## Small-particle (0.2–0.7 µm) metabolites in deep versus surface waters of the western Atlantic Ocean

Seawater was filtered in sequence through a glass-fibre (GF/F) filter and a 0.2 µm filter, and the 0.2 µm filter captured the smallest cells. Samples from below 1000 m were compared with samples from the sunlit upper 150 m. Metabolites were quantified by targeted tandem mass spectrometry against authentic standards and expressed per volume of seawater filtered.

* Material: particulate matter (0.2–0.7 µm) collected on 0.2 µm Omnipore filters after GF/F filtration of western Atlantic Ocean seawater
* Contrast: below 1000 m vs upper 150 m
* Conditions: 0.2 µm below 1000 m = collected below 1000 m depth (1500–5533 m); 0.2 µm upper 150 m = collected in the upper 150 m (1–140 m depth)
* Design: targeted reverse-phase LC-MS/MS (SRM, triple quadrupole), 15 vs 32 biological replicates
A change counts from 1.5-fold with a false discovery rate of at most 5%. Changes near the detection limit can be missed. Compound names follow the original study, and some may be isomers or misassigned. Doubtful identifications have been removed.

Of 6 compounds tested, none was higher and 6 lower in “0.2 µm below 1000 m” than in “0.2 µm upper 150 m”.

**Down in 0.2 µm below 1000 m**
name	fold	replicates agreeing	q
AMP	27×	7/7	2e-09
Adenosine	9.5×	3/3	0.002
Dimethylsulfoniopropionate	8.4×	2/2	0.002
Phenylalanine	3.3×	8/10	0.0003
Guanine	2×	11/14	0.02
Tryptophan	1.7×	6/7	0.03

All six listed compounds are lower at depth, with AMP, adenosine and dimethylsulfoniopropionate falling most steeply. Because concentrations are per litre of seawater and particulate biomass is far lower in the deep ocean, much of this decline reflects less biomass rather than a change in what each cell contains. DMSP is made mainly by phytoplankton in sunlit waters, so its steep drop fits the loss of primary producers below the euphotic zone.